== Creatine (entries 1 to 207 of 415) ==

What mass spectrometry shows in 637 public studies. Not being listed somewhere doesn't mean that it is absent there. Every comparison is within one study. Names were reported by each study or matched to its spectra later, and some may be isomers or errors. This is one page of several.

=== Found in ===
• blood serum (Mus musculus): 53 studies
• feces (Mus musculus): 48 studies
• blood plasma (Homo sapiens): 46 studies
• blood serum (Homo sapiens): 42 studies
• feces (Homo sapiens): 34 studies
• liver (Mus musculus): 30 studies
• blood plasma (Mus musculus): 16 studies
• blood serum (Rattus norvegicus): 15 studies
• urine (Homo sapiens): 14 studies
• colon contents (Mus musculus): 12 studies
• cecal contents (Mus musculus): 11 studies
• brain (Mus musculus): 9 studies
• heart (Mus musculus): 9 studies
• blood (Homo sapiens): 8 studies
• blood plasma (Bos taurus): 5 studies
• cecal contents (Gallus gallus): 5 studies
• saliva (Homo sapiens): 5 studies
• colon (Mus musculus): 5 studies
• blood plasma (Rattus norvegicus): 5 studies
• blood serum (Sus scrofa): 5 studies
• blood serum (Bos taurus): 4 studies
• hippocampus (Mus musculus): 4 studies
• bone marrow-derived macrophages (Mus musculus): 4 studies
• feces (Rattus norvegicus): 4 studies
• rumen fluid (Bos taurus): 3 studies
• milk (Bos taurus): 3 studies
• MDA-MB-231 cells (Homo sapiens): 3 studies
• AGS cells (Homo sapiens): 3 studies
• breast milk (Homo sapiens): 3 studies
• red blood cells (Homo sapiens): 3 studies
• cerebral cortex (Mus musculus): 3 studies
• intestinal contents (Mus musculus): 3 studies
• gastrocnemius muscle (Mus musculus): 3 studies
• blood serum (Ovis aries): 3 studies
• blood plasma (Sus scrofa): 3 studies
• blood serum (Capra hircus): 2 studies
• intestinal contents (Cyprinus carpio): 2 studies
• liver (Eleutheronema tetradactylum): 2 studies
• blood serum (Gallus gallus): 2 studies
• HEK293 cells (Homo sapiens): 2 studies
• U2OS cells (Homo sapiens): 2 studies
• HepG2 cells (Homo sapiens): 2 studies
• cerebrospinal fluid (Homo sapiens): 2 studies
• synovial fluid (Homo sapiens): 2 studies
• sputum (Homo sapiens): 2 studies
• THP-1 cells (Homo sapiens): 2 studies
• intestinal contents (Larimichthys crocea): 2 studies
• bone marrow-derived dendritic cells (Mus musculus): 2 studies
• lung (Mus musculus): 2 studies
• testis (Mus musculus): 2 studies
• tumor-associated macrophages (Mus musculus): 2 studies
• hepatocellular carcinoma (Mus musculus): 2 studies
• RAW264.7 cells (Mus musculus): 2 studies
• liver tumor (Mus musculus): 2 studies
• kidney (Mus musculus): 2 studies
• quadriceps muscle (Mus musculus): 2 studies
• liver (Oncorhynchus mykiss): 2 studies
• blood plasma (Ovis aries): 2 studies
• cecal contents (Rattus norvegicus): 2 studies
• esophagus (Rattus norvegicus): 2 studies
• liver (Rattus norvegicus): 2 studies
• biceps femoris muscle (Sus scrofa): 2 studies
• feces (Sus scrofa): 2 studies
• Sertoli cells (Sus scrofa): 2 studies
• milk (Sus scrofa): 2 studies
• intestinal contents (Acrossocheilus fasciatus): 1 study
• venom (Agkistrodon piscivorus): 1 study
• skin (Ahaetulla prasina): 1 study
• milk (Ailuropoda melanoleuca): 1 study
• whole body (Anopheles coluzzii with Plasmodium falciparum): 1 study
• liver (Aquarana catesbeiana): 1 study
• polyp (Aurelia coerulea): 1 study
• polyp (Aurelia coerulea with Bacillus paramycoides): 1 study
• rumen fluid (Bos grunniens): 1 study
• lung (Bos grunniens): 1 study
• milk (Bos grunniens): 1 study
• jejunum (Bos grunniens): 1 study
• jejunum (Bos grunniens with Escherichia coli): 1 study
• jejunum (Bos grunniens with Escherichia coli with Pediococcus pentosaceus): 1 study
• liver (Bos taurus): 1 study
• rumen epithelium (Bos taurus): 1 study
• rectal contents (Bos taurus): 1 study
• jejunal contents (Bos taurus): 1 study
• feces (Bos taurus): 1 study
• colostrum (Bos taurus): 1 study
• mammary epithelial cells (Bos taurus): 1 study
• milk (Bubalus bubalis): 1 study
• venom (Bungarus multicinctus): 1 study
• milk (Camelus bactrianus): 1 study
• ovary (Canis lupus familiaris): 1 study
• blood serum (Canis lupus familiaris): 1 study
• blood plasma (Canis lupus familiaris): 1 study
• blood plasma (Capra hircus): 1 study
• semen (Capra hircus): 1 study
• skeletal muscle (Capra hircus): 1 study
• skin (Capra hircus): 1 study
• testis (Capra hircus): 1 study
• rectal contents (Capra hircus): 1 study
• milk (Capra hircus): 1 study
• feces (Capra hircus): 1 study
• ovary (Capra hircus): 1 study
• uterus (Capra hircus): 1 study
• perilymph (Cavia porcellus): 1 study
• venom (Cerastes cerastes): 1 study
• antler tip mesenchyme (Cervus nippon): 1 study
• Vero cells (Chlorocebus aethiops): 1 study
• venom (Crotalus durissus): 1 study
• venom (Crotalus viridis): 1 study
• hindgut (Cyprinus carpio): 1 study
• hindgut (Cyprinus carpio with Aeromonas hydrophila): 1 study
• venom (Daboia siamensis): 1 study
• larva (Danio rerio): 1 study
• venom (Dendroaspis polylepis): 1 study
• brain (Eleutheronema tetradactylum): 1 study
• intestine (Eleutheronema tetradactylum): 1 study
• epidermis (Epinephelus fuscoguttatus x Epinephelus lanceolatus): 1 study
• milk (Equus asinus): 1 study
• blood plasma (Equus caballus): 1 study
• milk (Equus caballus): 1 study
• feces (Felis catus): 1 study
• blood plasma (Gallus gallus): 1 study
• blood plasma (Gallus gallus with Mycoplasma synoviae): 1 study
• cecum (Gallus gallus): 1 study
• jejunal contents (Gallus gallus): 1 study
• feces (Gallus gallus): 1 study
• liver (Gallus gallus): 1 study
• subcutaneous adipose tissue (Gallus gallus domesticus): 1 study
• choanosome (Geodia barretti): 1 study
• erythroblasts (Homo sapiens): 1 study
• SiHa cells (Homo sapiens): 1 study
• liver (Homo sapiens): 1 study
• heart (Homo sapiens): 1 study
• HONE-1 cells (Homo sapiens): 1 study
• T47D cells (Homo sapiens): 1 study
• MT-4 cells (Homo sapiens): 1 study
• HAP1 cells (Homo sapiens): 1 study
• colorectal tumor (Homo sapiens): 1 study
• carotid atherosclerotic plaque (Homo sapiens): 1 study
• NCI-H2452 cells (Homo sapiens): 1 study
• NCI-H28 cells (Homo sapiens): 1 study
• bronchoalveolar lavage fluid (Homo sapiens with Mycoplasma pneumoniae): 1 study
• vaginal secretion (Homo sapiens): 1 study
• vagina (Homo sapiens): 1 study
• brain organoids (Homo sapiens): 1 study
• HCT116 cells (Homo sapiens): 1 study
• Huh7 cells (Homo sapiens): 1 study
• H1792 cells (Homo sapiens): 1 study
• bronchoalveolar lavage fluid (Homo sapiens): 1 study
• colostrum (Homo sapiens): 1 study
• HK-2 cells (Homo sapiens): 1 study
• dried blood spot (Homo sapiens): 1 study
• stomach (Homo sapiens): 1 study
• diabetic foot ulcer (Homo sapiens with Staphylococcus aureus): 1 study
• colon (Homo sapiens): 1 study
• THLE-2 cells (Homo sapiens): 1 study
• left atrial appendage (Homo sapiens): 1 study
• monocytes (Homo sapiens): 1 study
• thrombus (Homo sapiens): 1 study
• adipose tissue (Homo sapiens): 1 study
• skin fibroblasts (Homo sapiens): 1 study
• tear fluid (Homo sapiens): 1 study
• seminal plasma (Homo sapiens): 1 study
• platelets (Homo sapiens): 1 study
• glioma cells (Homo sapiens): 1 study
• pluripotent stem cells (Homo sapiens): 1 study
• definitive endoderm (Homo sapiens): 1 study
• kidney (Homo sapiens): 1 study
• vitreous humor (Homo sapiens): 1 study
• biliary organoids (Homo sapiens): 1 study
• Hep3B cells (Homo sapiens): 1 study
• podocytes (Homo sapiens): 1 study
• SH-SY5Y cells (Homo sapiens): 1 study
• AGS cells (Homo sapiens with Helicobacter pylori): 1 study
• AGS cells (Homo sapiens with Helicobacter pylori with Latilactobacillus sakei): 1 study
• corneal epithelial cells (Homo sapiens): 1 study
• corneal epithelial cells (Homo sapiens with Panax notoginseng): 1 study
• A2780/DDP cells (Homo sapiens): 1 study
• breast (Homo sapiens): 1 study
• bronchial epithelial lining fluid (Homo sapiens): 1 study
• nasal lavage fluid (Homo sapiens): 1 study
• Ramos cells (Homo sapiens): 1 study
• B cells (Homo sapiens): 1 study
• B cells (Homo sapiens with Human gammaherpesvirus 4): 1 study
• PC-3M cells (Homo sapiens): 1 study
• ciPTEC cells (Homo sapiens): 1 study
• sweat (Homo sapiens): 1 study
• skin (Homo sapiens): 1 study
• HEK293T cells (Homo sapiens): 1 study
• patient-derived xenograft tumor (Homo sapiens with Mus musculus): 1 study
• breast tumor (Homo sapiens): 1 study
• meconium (Homo sapiens): 1 study
• leukocytes (Homo sapiens): 1 study
• HepaRG cells (Homo sapiens): 1 study
• hepatocytes (Homo sapiens): 1 study
• cerebrospinal fluid (Homo sapiens with Trypanosoma brucei): 1 study
• blood plasma (Homo sapiens with Trypanosoma brucei): 1 study
• U-87 MG cells (Homo sapiens): 1 study
• U-373MG cells (Homo sapiens): 1 study
• MIA PaCa-2 cells (Homo sapiens): 1 study
• oropharynx (Homo sapiens): 1 study
• uterine fluid (Homo sapiens): 1 study
• semen (Homo sapiens): 1 study
• MCF-7 cells (Homo sapiens): 1 study
• ciPTEC-14.4 cells (Homo sapiens): 1 study
• NCI-H295R cells (Homo sapiens): 1 study
• activated T cells (Homo sapiens): 1 study
• milk (Homo sapiens): 1 study